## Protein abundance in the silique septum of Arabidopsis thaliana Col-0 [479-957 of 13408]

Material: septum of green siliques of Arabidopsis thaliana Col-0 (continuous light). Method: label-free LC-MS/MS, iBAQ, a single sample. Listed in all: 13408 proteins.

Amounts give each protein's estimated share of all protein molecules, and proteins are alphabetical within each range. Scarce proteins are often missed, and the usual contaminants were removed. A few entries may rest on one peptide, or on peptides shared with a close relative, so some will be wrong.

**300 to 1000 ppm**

| symbol | protein |
| --- | --- |
| AAC2 | ADP,ATP carrier protein 2, mitochondrial |
| AAE3 | Oxalate--CoA ligase |
| AATP1 | ADP,ATP carrier protein 1, chloroplastic |
| ACCT1 | Acetyl-CoA acetyltransferase 1 |
| ACCT2 | Acetyl-CoA acetyltransferase 2 |
| ACLB-2 | ATP-citrate synthase beta chain protein 2 |
| ACR11 | ACT domain-containing protein ACR11 |
| AED3 | Aspartyl protease AED3 |
| AGAL1 | Alpha-galactosidase 1 |
| AGAL3 | Alpha-galactosidase 3 |
| AKR4C9 | NADPH-dependent aldo-keto reductase, chloroplastic |
| ALDH10A8 | Aminoaldehyde dehydrogenase ALDH10A8, chloroplastic |
| ALDH11A3 | NADP-dependent glyceraldehyde-3-phosphate dehydrogenase |
| ALDH12A1 | Delta-1-pyrroline-5-carboxylate dehydrogenase 12A1, mitochondrial |
| AMY1 | Alpha-amylase 1 |
| APX3 | L-ascorbate peroxidase 3 |
| APXS | L-ascorbate peroxidase S, chloroplastic/mitochondrial |
| ARL8A | ADP-ribosylation factor-like protein 8a |
| ASP3 | Aspartate aminotransferase 3, chloroplastic |
| At1g02335 | Germin-like protein subfamily 2 member 2 |
| At1g03680 | Thioredoxin M1, chloroplastic |
| At1g08110 | Lactoylglutathione lyase |
| At1g14810 | Semialdehyde dehydrogenase family protein |
| At1g41830 | AT1G41830 protein |
| At1g49740 | (thale cress) hypothetical protein |
| At1g51060 | Probable histone H2A.1 |
| At1g53070 | Lectin-like protein At1g53070 |
| At1g57777 | ECA1 gametogenesis family protein (DUF784) |
| At1g60710 | Probable aldo-keto reductase 4 |
| At1g78850 | EP1-like glycoprotein 3 |
| At2g02050 | NADH dehydrogenase [ubiquinone] 1 beta subcomplex subunit 7 |
| At2g10940 | At2g10940/F15K19.1 |
| At2g20360 | NADH dehydrogenase [ubiquinone] 1 alpha subcomplex subunit 9, mitochondrial |
| At2g21620 | (thale cress) hypothetical protein |
| At2g34810 | Berberine bridge enzyme-like 16 |
| At3g03270 | (thale cress) hypothetical protein |
| AT3G07720 |  |
| At3g08030 | Uncharacterized protein At3g08030 |
| At3g11930 | UspA domain-containing protein |
| At3g12800 | Peroxisomal 2,4-dienoyl-CoA reductase [(3E)-enoyl-CoA-producing] |
| At3g13930 | Dihydrolipoyllysine-residue acetyltransferase component 2 of pyruvate dehydrogenase complex, mitochondrial |
| At3g15020 | Malate dehydrogenase 2, mitochondrial |
| At3g15360 | Thioredoxin M4, chloroplastic |
| At3g17940 | Aldose 1-epimerase |
| At3g23600 | Dienelactone hydrolase domain-containing protein |
| At3g24510 | Defensin-like protein 259 |
| AT3G47800 |  |
| AT3G53990 |  |
| At3g54400 | Peptidase A1 domain-containing protein |
| At3g61870 | Plant/protein |
| At3g63540 | Thylakoid lumenal 19 kDa protein, chloroplastic |
| At4g02580 | NADH dehydrogenase [ubiquinone] flavoprotein 2, mitochondrial |
| At4g13200 | Uncharacterized protein At4g13200, chloroplastic |
| AT4G16450 |  |
| At4g18970 | GDSL esterase/lipase At4g18970 |
| At4g20830 | Berberine bridge enzyme-like 19 |
| At4g23895 | AT4G23895 protein |
| At4g24830 | Argininosuccinate synthase, chloroplastic |
| At4g25900 | glucose-6-phosphate 1-epimerase |
| At4g36195 | Prolyl carboxypeptidase like protein |
| At5g01650 | Tautomerase/MIF superfamily protein |
| AT5G04750 |  |
| At5g06290 | 2-Cys peroxiredoxin BAS1-like, chloroplastic |
| At5g07560 | (thale cress) hypothetical protein |
| At5g11200 | RNA helicase |
| At5g12950 | Proline-tRNA ligase (DUF1680) |
| AT5G13420 |  |
| At5g13850 | Nascent polypeptide-associated complex subunit alpha-like protein 3 |
| At5g13980 | Probable alpha-mannosidase At5g13980 |
| At5g21105 | L-ascorbate oxidase |
| At5g45920 | GDSL esterase/lipase At5g45920 |
| At5g48480 | Uncharacterized protein At5g48480 |
| At5g58330 | Malate dehydrogenase [NADP], chloroplastic |
| AT5G60160 |  |
| ATJ3 | Chaperone protein dnaJ 3 |
| ATTI1 | Defensin-like protein 195 |
| BAM5 | Beta-amylase 5 |
| BCA1 | Beta carbonic anhydrase 1, chloroplastic |
| BCAT3 | Branched-chain-amino-acid aminotransferase 3, chloroplastic |
| BFRUCT4 | Acid beta-fructofuranosidase 4, vacuolar |
| BGAL8 | Beta-galactosidase 8 |
| BGLU44 | Beta-glucosidase 44 |
| BXL7 | Probable beta-D-xylosidase 7 |
| CBR2 | NADH-cytochrome b5 reductase-like protein |
| CEQORH | Chloroplast envelope quinone oxidoreductase homolog |
| CML13 | Probable calcium-binding protein CML13 |
| CPN10 | 10 kDa chaperonin, mitochondrial |
| CPN60 | Chaperonin CPN60, mitochondrial |
| CRT2 | Calreticulin-2 |
| CSE | Caffeoylshikimate esterase |
| CYC1-1 | Cytochrome c1 1, heme protein, mitochondrial |
| CYCLASE3 | Cyclase-like protein 3 |
| CYP38 | Peptidyl-prolyl cis-trans isomerase CYP38, chloroplastic |
| CYP89A9 | Cytochrome P450 89A9 |
| CYSC1 | Bifunctional L-3-cyanoalanine synthase/cysteine synthase C1, mitochondrial |
| CYTB5-E | Cytochrome b5 isoform E |
| DGR2 | Protein DUF642 L-GALACTONO-1,4-LACTONE-RESPONSIVE GENE 2 |
| DJ1F | DJ-1 protein homolog F |
| DMP2 | Protein DMP2 |
| ELF5A-2 | Eukaryotic translation initiation factor 5A-2 |
| EMB1144 | Chorismate synthase, chloroplastic |
| EMB1467 | NADH dehydrogenase [ubiquinone] iron-sulfur protein 1, mitochondrial |
| ENODL2 | Early nodulin-like protein 2 |
| EXLB1 | Expansin-like B1 |
| EXPB3 | Expansin-B3 |
| FBA3 | Fructose-bisphosphate aldolase 3, chloroplastic |
| FLA13 | Fasciclin-like arabinogalactan protein 13 |
| FLA2 | Fasciclin-like arabinogalactan protein 2 |
| FMOGS-OX3 | Flavin-containing monooxygenase FMO GS-OX3 |
| FOLD2 | Bifunctional protein FolD 2 |
| GAMMACAL1 | Gamma carbonic anhydrase-like 1, mitochondrial |
| GDPD5 | Glycerophosphodiester phosphodiesterase GDPD5 |
| GGH2 | Gamma-glutamyl hydrolase 2 |
| GLO2 | Glycolate oxidase 2 |
| GLP5A | Germin-like protein subfamily 1 member 20 |
| GLU1 | Ferredoxin-dependent glutamate synthase 1, chloroplastic/mitochondrial |
| GPX1 | Phospholipid hydroperoxide glutathione peroxidase 1, chloroplastic |
| GPX6 | Probable phospholipid hydroperoxide glutathione peroxidase 6, mitochondrial |
| GRF10 | 14-3-3-like protein GF14 epsilon |
| GRF7 | 14-3-3-like protein GF14 nu |
| GRXS12 | Monothiol glutaredoxin-S12, chloroplastic |
| GSTF10 | Glutathione S-transferase F10 |
| GSTF8 | Glutathione S-transferase F8, chloroplastic |
| GSTL3 | Glutathione S-transferase L3 |
| GSTU5 | Glutathione S-transferase U5 |
| HACL | 2-hydroxyacyl-CoA lyase |
| HCF136 | Photosystem II stability/assembly factor HCF136, chloroplastic |
| HPR | Glycerate dehydrogenase HPR, peroxisomal |
| HSK | Homoserine kinase |
| HSP70-14 | Heat shock 70 kDa protein 14 |
| HSP70-3 | Heat shock 70 kDa protein 3 |
| HSP90-7 | Endoplasmin homolog |
| HXK1 | Hexokinase-1 |
| IDH5 | Isocitrate dehydrogenase [NAD] catalytic subunit 5, mitochondrial |
| ILL4 | IAA-amino acid hydrolase ILR1-like 4 |
| IPS1 | Inositol-3-phosphate synthase isozyme 1 |
| KTI2 | Kunitz trypsin inhibitor 2 |
| LFNR2 | Ferredoxin--NADP reductase, leaf isozyme 2, chloroplastic |
| LHCB4.3 | Chlorophyll a-b binding protein CP29.3, chloroplastic |
| LRX5 | Leucine-rich repeat extensin-like protein 5 |
| LTP1 | Non-specific lipid-transfer protein 1 |
| LTPG31 | Non-specific lipid transfer protein GPI-anchored 31 |
| LTPG6 | Non-specific lipid transfer protein GPI-anchored 6 |
| LYM1 | LysM domain-containing GPI-anchored protein 1 |
| MET1 | Protein MET1, chloroplastic |
| METK4 | S-adenosylmethionine synthase 4 |
| MFP2 | Peroxisomal fatty acid beta-oxidation multifunctional protein MFP2 |
| MPC1 | Mitochondrial pyruvate carrier 1 |
| NAD7 | NADH dehydrogenase [ubiquinone] iron-sulfur protein 2 |
| NDPK3 | Nucleoside diphosphate kinase III, chloroplastic/mitochondrial |
| NEET | CDGSH iron-sulfur domain-containing protein NEET |
| NHL1 | NDR1/HIN1-like protein 1 |
| NIT3 | Nitrilase 3 |
| NLP3 | Omega-amidase, chloroplastic |
| NTF2B | Nuclear transport factor 2B |
| NTR2 | Thioredoxin reductase 2 |
| OASC | Cysteine synthase, mitochondrial |
| OEP163 | Outer envelope pore protein 16-3, chloroplastic/mitochondrial |
| OST48 | Dolichyl-diphosphooligosaccharide--protein glycosyltransferase 48 kDa subunit |
| PAB2 | Polyadenylate-binding protein 2 |
| PAD1 | Proteasome subunit alpha type-7-A |
| PAE7 | Pectin acetylesterase 7 |
| PAF1 | Proteasome subunit alpha type-1-A |
| PAG1 | Proteasome subunit alpha type-3 |
| PAP10 | Purple acid phosphatase 10 |
| PAP3 | Probable plastid-lipid-associated protein 3, chloroplastic |
| PATL3 | Patellin-3 |
| PBA1 | Proteasome subunit beta type-6 |
| PBD2 | Proteasome subunit beta type-2-B |
| PBF1 | Proteasome subunit beta type-1 |
| PDIL1-1 | Protein disulfide isomerase-like 1-1 |
| PDIL2-1 | Protein disulfide-isomerase like 2-1 |
| PER53 | Peroxidase 53 |
| petD | Cytochrome b6-f complex subunit 4 |
| PEX11E | Peroxisomal membrane protein 11E |
| PGD3 | 6-phosphogluconate dehydrogenase, decarboxylating 3, chloroplastic |
| PGM2 | Probable 2,3-bisphosphoglycerate-independent phosphoglycerate mutase 2 |
| PGR5 | Protein PROTON GRADIENT REGULATION 5, chloroplastic |
| PIP1-1 | Aquaporin PIP1-1 |
| PIP2-3 | Aquaporin PIP2-3 |
| PIP2-6 | Probable aquaporin PIP2-6 |
| PMDH1 | Malate dehydrogenase 1, peroxisomal |
| PMDH2 | Malate dehydrogenase 2, peroxisomal |
| PNSL5 | Photosynthetic NDH subunit of lumenal location 5, chloroplastic |
| POP2 | Gamma-aminobutyrate transaminase POP2, mitochondrial |
| PPL1 | PsbP-like protein 1, chloroplastic |
| PPT1 | Phosphoenolpyruvate/phosphate translocator 1, chloroplastic |
| PRXIIC | Peroxiredoxin-2C |
| PSB27-1 | Photosystem II repair protein PSB27-H1, chloroplastic |
| PTAC16 | Protein PLASTID TRANSCRIPTIONALLY ACTIVE 16, chloroplastic |
| PYD1 | Dihydropyrimidine dehydrogenase (NADP(+)), chloroplastic |
| QCR7-1 | Cytochrome b-c1 complex subunit 7-1, mitochondrial |
| RABB1C | Ras-related protein RABB1c |
| RAD52-2 | DNA repair RAD52-like protein 2, chloroplastic |
| RCCR | Red chlorophyll catabolite reductase, chloroplastic |
| RD19A | Cysteine protease RD19A |
| RGP2 | UDP-arabinopyranose mutase 2 |
| RPE | Ribulose-5-phosphate-3-epimerase, chloroplastic |
| RPI3 | Probable ribose-5-phosphate isomerase 3, chloroplastic |
| RPL13AA | Large ribosomal subunit protein uL13z |
| RPL30B | Large ribosomal subunit protein eL30y |
| RPL36A | Large ribosomal subunit protein eL36z |
| RPL8A | Large ribosomal subunit protein uL2z |
| RPS14A | Small ribosomal subunit protein uS11z |
| RPS14C | Small ribosomal subunit protein uS11x |
| RPS15AA | Small ribosomal subunit protein uS8z/uS8w |
| RPS23B | Small ribosomal subunit protein uS12y |
| RPS24A | Small ribosomal subunit protein eS24z |
| RPS3B | Small ribosomal subunit protein uS3y |
| RPT6A | 26S proteasome regulatory subunit 8 homolog A |
| RTNLB1 | Reticulon-like protein B1 |
| RTNLB2 | Reticulon-like protein B2 |
| SAL1 | 3'(2'),5'-bisphosphate nucleotidase 1 |
| SAR1A | Small COPII coat GTPase SAR1A |
| SCP2 | Sterol carrier protein 2 |
| SCPL34 | Serine carboxypeptidase-like 34 |
| SCPL35 | Serine carboxypeptidase-like 35 |
| SCPL49 | Serine carboxypeptidase-like 49 |
| SDH2-1 | Succinate dehydrogenase [ubiquinone] iron-sulfur subunit 1, mitochondrial |
| SDRA | Short-chain dehydrogenase/reductase SDRA |
| SEOA | Protein SIEVE ELEMENT OCCLUSION A |
| SFGH | S-formylglutathione hydrolase |
| sks4 |  |
| SOT16 | Cytosolic sulfotransferase 16 |
| SPDSYN1 | Spermidine synthase 1 |
| SPP2 | Probable sucrose-phosphatase 2 |
| STR4 | Rhodanese-like domain-containing protein 4, chloroplastic |
| SUMO1 | Small ubiquitin-related modifier 1 |
| THF1 | Protein THYLAKOID FORMATION 1, chloroplastic |
| TIC55 | Protein TIC 55, chloroplastic |
| TIL | Temperature-induced lipocalin-1 |
| UCR1-1 | Cytochrome b-c1 complex subunit Rieske-1, mitochondrial |
| UGP1 | UTP--glucose-1-phosphate uridylyltransferase 1 |
| UGT74C1 | UDP-glycosyltransferase 74C1 |
| VDAC4 | Mitochondrial outer membrane protein porin 4 |
| VHA-C | V-type proton ATPase subunit C |
| VHA-D | V-type proton ATPase subunit D |
| VHA-H | V-type proton ATPase subunit H |
| XTH4 | Xyloglucan endotransglucosylase/hydrolase protein 4 |
| XYLA | Xylose isomerase |

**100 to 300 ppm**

| gene | protein name |
| --- | --- |
| 4CLL5 | Peroxisomal OPC-8:0-CoA ligase 1 |
| ACA8 | Calcium-transporting ATPase 8, plasma membrane-type |
| ACBP6 | Acyl-CoA-binding domain-containing protein 6 |
| ACLA-3 | ATP-citrate synthase alpha chain protein 3 |
| ACO1 | Aconitate hydratase 1 |
| ACP1 | Acyl carrier protein 1, chloroplastic |
| ACP4 | Acyl carrier protein 4, chloroplastic |
| ACR12 | ACT domain-containing protein ACR12 |
| ACS | Acetyl-coenzyme A synthetase, chloroplastic/glyoxysomal |
| ACX1 | Peroxisomal acyl-coenzyme A oxidase 1 |
| ADF3 | Actin-depolymerizing factor 3 |
| ALDH10A9 | Aminoaldehyde dehydrogenase ALDH10A9, peroxisomal |
| ALDH6B2 | Methylmalonate-semialdehyde dehydrogenase [acylating], mitochondrial |
| AMC4 | Metacaspase-4 |
| AOR | NADPH-dependent alkenal/one oxidoreductase, chloroplastic |
| APA3 | Aspartic proteinase A3 |
| APK1 | Adenylyl-sulfate kinase 1, chloroplastic |
| APM1 | Aminopeptidase M1 |
| APP1 | Aminopeptidase P1 |
| APXT | L-ascorbate peroxidase T, chloroplastic |
| ARPN | Basic blue protein |
| At1g02816 | Uncharacterized protein |
| At1g04170 | protein-synthesizing GTPase |
| At1g06550 | 3-hydroxyisobutyryl-CoA hydrolase-like protein 5 |
| At1g07040 | 2-oxoadipate dioxygenase/decarboxylase, chloroplastic |
| At1g08160 | Uncharacterized protein At1g08160 |
| At1g09640 | Probable elongation factor 1-gamma 1 |
| At1g15320 | Seed dormancy control protein |
| At1g24360 | 3-oxoacyl-[acyl-carrier-protein] reductase, chloroplastic |
| At1g32220 | Uncharacterized protein At1g32220, chloroplastic |
| At1g48610 | Putative DNA-binding protein At1g48610 |
| At1g52510 | (thale cress) hypothetical protein |
| At1g66850 | Bifunctional inhibitor/plant lipid transfer protein/seed storage helical domain-containing protein |
| At1g67280 | Probable lactoylglutathione lyase, chloroplastic |
| At1g73230 | Nascent polypeptide-associated complex subunit beta |
| At2g05830 | Methylthioribose-1-phosphate isomerase |
| At2g19940 | Probable N-acetyl-gamma-glutamyl-phosphate reductase, chloroplastic |
| At2g21160 | Translocon-associated protein subunit alpha |
| At2g21250 | NAD(P)-linked oxidoreductase superfamily protein |
| At2g27730 | Uncharacterized protein At2g27730, mitochondrial |
| At2g32520 | Alpha/beta-Hydrolases superfamily protein |
| At2g35010 | Thioredoxin O1, mitochondrial |
| At2g36580 | Pyruvate kinase |
| At3g01130 | ATP synthase E chain |
| At3g03440 | ARM repeat superfamily protein |
| At3g11780 | MD-2-related lipid recognition domain-containing protein / ML domain-containing protein |
| At3g12260 | NADH dehydrogenase [ubiquinone] 1 alpha subcomplex subunit 6 |
| At3g26720 | Alpha-mannosidase At3g26720 |
| At3g48140 | (thale cress) hypothetical protein |
| At3g55410 | 2-oxoglutarate dehydrogenase, E1 subunit-like protein |
| At3g55430 | glucan endo-1,3-beta-D-glucosidase |
| At3g59845 | Zinc-binding dehydrogenase family protein |
| At4g00585 | Transmembrane protein |
| At4g09670 | Uncharacterized oxidoreductase At4g09670 |
| At4g13360 | 3-hydroxyisobutyryl-CoA hydrolase-like protein 3, mitochondrial |
| At4g17830 | Acetylornithine deacetylase |
| At4g24780 | Probable pectate lyase 18 |
| At4g25315 | Uncharacterized protein |
| At4g27700 | Rhodanese-like domain-containing protein 14, chloroplastic |
| At4g31480 | Coatomer subunit beta-1 |
| At4g32260 | ATPase b'-subunit |
| At4g34450 | Coatomer subunit gamma |
| At4g37550 | Acetamidase/Formamidase family protein |
| At4g38220 | N-acyl-aliphatic-L-amino acid amidohydrolase |
| At5g06060 | Tropinone reductase homolog At5g06060 |
| At5g10160 | 3-hydroxyacyl-[acyl-carrier-protein] dehydratase |
| At5g15320 | ATP synthase E chain |
| At5g16450 | Putative 4-hydroxy-4-methyl-2-oxoglutarate aldolase 2 |
| At5g19140 | (thale cress) hypothetical protein |
| At5g23400 | (thale cress) hypothetical protein |
| At5g39410 | Probable mitochondrial saccharopine dehydrogenase-like oxidoreductase At5g39410 |
| At5g44720 | (thale cress) hypothetical protein |
| AT5G54760 |  |
| At5g55070 | Dihydrolipoyllysine-residue succinyltransferase component of 2-oxoglutarate dehydrogenase complex 1, mitochondrial |
| AT5G56350 |  |
| ATPD | ATP synthase subunit delta, chloroplastic |
| ATTI6 | Defensin-like protein 197 |
| BCB | Blue copper protein |
| BGAL6 | Beta-galactosidase 6 |
| BGLU40 | Beta-glucosidase 40 |
| BOU | Mitochondrial carnitine/acylcarnitine carrier-like protein |
| BTF3 | Basic transcription factor 3 |
| BTR1 | Protein BTR1 |
| C/VIF1 | Cell wall / vacuolar inhibitor of fructosidase 1 |
| CAC2 | Biotin carboxylase, chloroplastic |
| CATHB2 | Cathepsin B-like protease 2 |
| CBBY | CBBY-like protein |
| CCD1 | Carotenoid 9,10(9',10')-cleavage dioxygenase 1 |
| CEL1 | Endoglucanase 8 |
| CLPP5 | ATP-dependent Clp protease proteolytic subunit 5, chloroplastic |
| CNX1 | Calnexin homolog 1 |
| COX5B-1 | Cytochrome c oxidase subunit 5b-1, mitochondrial |
| CP31A | 31 kDa ribonucleoprotein, chloroplastic |
| CP31B | RNA-binding protein CP31B, chloroplastic |
| CPX1 | Coproporphyrinogen-III oxidase 1, chloroplastic |
| CRT1 | Calreticulin-1 |
| CSY2 | Citrate synthase 2, peroxisomal |
| CURT1A | Protein CURVATURE THYLAKOID 1A, chloroplastic |
| CYFBP | Fructose-1,6-bisphosphatase, cytosolic |
| CYN | Cyanate hydratase |
| CYP19-4 | Peptidyl-prolyl cis-trans isomerase CYP19-4 |
| CYP71B31 | Cytochrome P450 71B31 |
| CYP73A5 | Trans-cinnamate 4-monooxygenase |
| CYP74A | Allene oxide synthase, chloroplastic |
| CYS4 | Cysteine proteinase inhibitor 4 |
| CYS6 | Cysteine proteinase inhibitor 6 |
| CYTB5-D | Cytochrome B5 isoform D |
| DAP | LL-diaminopimelate aminotransferase, chloroplastic |
| DCD | Bifunctional D-cysteine desulfhydrase/1-aminocyclopropane-1-carboxylate deaminase, mitochondrial |
| DHAR3 | Glutathione S-transferase DHAR3, chloroplastic |
| DHNAT1 | 1,4-dihydroxy-2-naphthoyl-CoA thioesterase 1 |
| DJ1B | Protein DJ-1 homolog B |
| DMP1 | Protein DMP1 |
| DPE2 | 4-alpha-glucanotransferase DPE2 |
| EBP1 | ERBB-3 BINDING PROTEIN 1 |
| EMB3003 | Dihydrolipoyllysine-residue acetyltransferase component 5 of pyruvate dehydrogenase complex, chloroplastic |
| ENH1 |  |
| ENODL15 | Early nodulin-like protein 15 |
| ENODL9 | Early nodulin-like protein 9 |
| FAH | Fumarylacetoacetase |
| FBA1 | Fructose-bisphosphate aldolase 1, chloroplastic |
| FBA6 | Fructose-bisphosphate aldolase 6, cytosolic |
| FD3 | Ferredoxin-3, chloroplastic |
| FER1 | Ferritin-1, chloroplastic |
| FLA1 | Fasciclin-like arabinogalactan protein 1 |
| FMOGS-OX1 | Flavin-containing monooxygenase FMO GS-OX1 |
| FT | Protein FLOWERING LOCUS T |
| FUM1 | Fumarate hydratase 1, mitochondrial |
| GAD2 | Glutamate decarboxylase 2 |
| GAMMACA3 | Gamma carbonic anhydrase 3, mitochondrial |
| GDI1 | Guanosine nucleotide diphosphate dissociation inhibitor 1 |
| GDPDL3 | Glycerophosphodiester phosphodiesterase GDPDL3 |
| GLT1 | Glutamate synthase 1 [NADH], chloroplastic |
| GLYR1 | Glyoxylate/succinic semialdehyde reductase 1 |
| GSA2 | Glutamate-1-semialdehyde 2,1-aminomutase 2, chloroplastic |
| GSH2 | Glutathione synthetase, chloroplastic |
| HEXO3 | Beta-hexosaminidase 3 |
| HINT1 | Adenylylsulfatase HINT1 |
| IAR4 | Pyruvate dehydrogenase E1 component subunit alpha-2, mitochondrial |
| ISS1 | Aromatic aminotransferase ISS1 |
| IVD | Isovaleryl-CoA dehydrogenase, mitochondrial |
| KAB1 | Probable voltage-gated potassium channel subunit beta |
| LACS4 | Long chain acyl-CoA synthetase 4 |
| LHCB2.2 | Chlorophyll a-b binding protein 2.2, chloroplastic |
| LKHA4 | Leucine aminopeptidase |
| LPD2 | Dihydrolipoyl dehydrogenase 2, chloroplastic |
| LTL1 | GDSL esterase/lipase LTL1 |
| MDAR5 | Monodehydroascorbate reductase, chloroplastic/mitochondrial |
| MES2 | Methylesterase 2 |
| MLP423 | MLP-like protein 423 |
| MOD1 | Enoyl-[acyl-carrier-protein] reductase [NADH], chloroplastic |
| MP3 | Probable steroid-binding protein 3 |
| MSRB5 | Peptide methionine sulfoxide reductase B5 |
| NAD-ME2 | NAD-dependent malic enzyme 2, mitochondrial |
| NADP-ME2 | NADP-dependent malic enzyme 2 |
| NHL3 | NDR1/HIN1-like protein 3 |
| NQR | NADPH:quinone oxidoreductase |
| OSCA3.1 | Hyperosmolality-gated Ca2+ permeable channel 3.1 |
| PAA2 | Proteasome subunit alpha type-6-B |
| PAC1 | Proteasome subunit alpha type-4-A |
| PAE1 | Proteasome subunit alpha type-5-A |
| PAE11 | Pectin acetylesterase 11 |
| PAE12 | Pectin acetylesterase 12 |
| PAL1 | Phenylalanine ammonia-lyase 1 |
| PAP1 | Probable plastid-lipid-associated protein 1, chloroplastic |
| PBC1 | Proteasome subunit beta type-3-A |
| PBG1 | Proteasome subunit beta type-4 |
| PDC2 | Pyruvate decarboxylase 2 |
| PDIL1-4 | Protein disulfide isomerase-like 1-4 |
| PER12 | Peroxidase 12 |
| PER32 | Peroxidase 32 |
| PER52 | Peroxidase 52 |
| PFK5 | ATP-dependent 6-phosphofructokinase 5, chloroplastic |
| PGI1 | Glucose-6-phosphate isomerase 1, chloroplastic |
| PHB3 | Prohibitin-3, mitochondrial |
| PHOS34 | Universal stress protein PHOS34 |
| PHS2 | Alpha-glucan phosphorylase 2, cytosolic |
| PIP2-4 | Probable aquaporin PIP2-4 |
| PME18 | Pectinesterase/pectinesterase inhibitor 18 |
| PP2A4 | Serine/threonine-protein phosphatase PP2A-4 catalytic subunit |
| PPC1 | Phosphoenolpyruvate carboxylase 1 |
| PPDK | Pyruvate, phosphate dikinase 1, chloroplastic |
| PSAG | Photosystem I reaction center subunit V, chloroplastic |
| PYD3 | Beta-ureidopropionase |
| PYR4 | Dihydroorotase, mitochondrial |
| RABE1C | Ras-related protein RABE1c |
| RABG3F | Ras-related protein RABG3f |
| RABH1B | Ras-related protein RABH1b |
| RD19C | Probable cysteine protease RD19C |
| RD21B | Probable cysteine protease RD21B |
| RER3 | Protein RETICULATA-RELATED 3, chloroplastic |
| RFNR1 | Ferredoxin--NADP reductase, root isozyme 1, chloroplastic |
| RPL12B | Large ribosomal subunit protein uL11y |
| rpl16 | Large ribosomal subunit protein uL16c |
| rpl2-A | Large ribosomal subunit protein uL2cz/uL2cy |
| RPL27C | Large ribosomal subunit protein eL27x |
| RPL28C | Large ribosomal subunit protein eL28y |
| RPL32B | Large ribosomal subunit protein eL32y |
| RPL34A | Large ribosomal subunit protein eL34z |
| RPN11 | 26S proteasome non-ATPase regulatory subunit 14 homolog |
| RPS10B | Small ribosomal subunit protein eS10y |
| rps11 | Small ribosomal subunit protein uS11c |
| RPS19A | Small ribosomal subunit protein eS19z |
| RPS25E | Small ribosomal subunit protein eS25w |
| RPS27B | Small ribosomal subunit protein eS27y |
| RPS28C | Small ribosomal subunit protein eS28x |
| RPS2B | Small ribosomal subunit protein uS5y/uS5u/uS5v |
| rps3 | Small ribosomal subunit protein uS3c |
| RPT1A | 26S proteasome regulatory subunit 7 homolog A |
| SAG13 | Senescence-associated protein 13 |
| SAHH2 | Adenosylhomocysteinase 2 |
| SAM1 | S-adenosylmethionine synthase 1 |
| SDH | Sorbitol dehydrogenase |
| SDH5 | Succinate dehydrogenase subunit 5, mitochondrial |
| SEOB | Protein SIEVE ELEMENT OCCLUSION B |
| SKU5 | Monocopper oxidase-like protein SKU5 |
| SPMS | Spermine synthase |
| STR1 | Thiosulfate/3-mercaptopyruvate sulfurtransferase 1, mitochondrial |
| SYT1 | Synaptotagmin-1 |
| TED6 | Protein TRACHEARY ELEMENT DIFFERENTIATION-RELATED 6 |
| THA2 | Probable low-specificity L-threonine aldolase 2 |
| TIF3I1 | Eukaryotic translation initiation factor 3 subunit I |
| TIM13 | Mitochondrial import inner membrane translocase subunit TIM13 |
| TL17 | Thylakoid lumenal 17.4 kDa protein, chloroplastic |
| TPP2 | Tripeptidyl-peptidase 2 |
| TRX5 | Thioredoxin H5 |
| TSA1 | Tryptophan synthase alpha chain, chloroplastic |
| TSB2 | Tryptophan synthase beta chain 2, chloroplastic |
| TUBA3 |  |
| TUBB4 | Tubulin beta-4 chain |
| TUBB6 | Tubulin beta-6 chain |
| UBC10 | Ubiquitin-conjugating enzyme E2 10 |
| UGD2 | UDP-glucose 6-dehydrogenase 2 |
| UGP2 | UTP--glucose-1-phosphate uridylyltransferase 2 |
| VEP1 | 3-oxo-Delta(4,5)-steroid 5-beta-reductase |
| VHA-a3 | V-type proton ATPase subunit a3 |
| VSP2 | Vegetative storage protein 2 |
| VTE3 | 2-methyl-6-phytyl-1,4-hydroquinone methyltransferase, chloroplastic |
| YchF1 | Obg-like ATPase 1 |